Butyryl-CoA

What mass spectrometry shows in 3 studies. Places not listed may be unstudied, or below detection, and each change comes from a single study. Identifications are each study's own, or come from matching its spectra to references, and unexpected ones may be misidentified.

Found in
- young adult (Caenorhabditis elegans): 1 study
- H1792 cells (Homo sapiens): 1 study
- glandular trichome (Solanum habrochaites): 1 study
- glandular trichome (Solanum lycopersicum): 1 study

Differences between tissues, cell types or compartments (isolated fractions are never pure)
- glandular trichomes vs leaves, S. habrochaites LA1777 — Solanum habrochaites — 6.9-fold higher (n=3)